**Lipids identified in human lung tissue from COVID-19 autopsies and uninfected controls by positive-mode LC-MS**

This list comes from lungs of people who died of respiratory failure after SARS-CoV-2 infection, sampled at autopsy, together with uninfected control lungs resected for pneumothorax or tumours. Sections were washed, virus-inactivated with cold methanol and acetonitrile, and extracted for lipids. The lipids were analysed by reversed-phase liquid chromatography–mass spectrometry in positive ionization mode, and the names are pooled across infected and control tissue.

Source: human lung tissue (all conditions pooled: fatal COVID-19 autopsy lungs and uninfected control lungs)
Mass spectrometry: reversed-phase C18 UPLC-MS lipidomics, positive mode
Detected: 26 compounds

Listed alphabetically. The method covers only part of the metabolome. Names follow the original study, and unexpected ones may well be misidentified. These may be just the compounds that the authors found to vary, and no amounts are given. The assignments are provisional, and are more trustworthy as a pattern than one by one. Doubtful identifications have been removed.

Cholesterol
DG 16:0_16:0
DG 16:0_18:0
DG 16:0_18:1
DG 18:0_20:4
DG 36:1
DG 36:2
DG 38:5
PC 16:0_16:0
PC 34:3
PC 36:1
PC 38:5
PE O-38:5
SM 38:1;O2
SM 40:1;O2
SM 41:1;O2
SM 42:2;O2
TG 14:0_16:0_16:1
TG 16:0_36:3
TG 16:0_36:4
TG 16:1_34:2
TG 18:0_18:0_18:0
TG 18:0_36:3
TG 18:1_18:1_18:2
TG 18:1_18:2_18:2
TG 18:1_32:1

Dipalmitoyl phosphatidylcholine (PC 16:0_16:0) was detected; it is the main surface-active lipid of pulmonary surfactant. Most other names are neutral glycerolipids (triglycerides, the storage form, and diglycerides), sphingomyelins and cholesterol, which positive mode detects well. Lung tissue holds blood and can contain adipose tissue, both of which contribute triglycerides.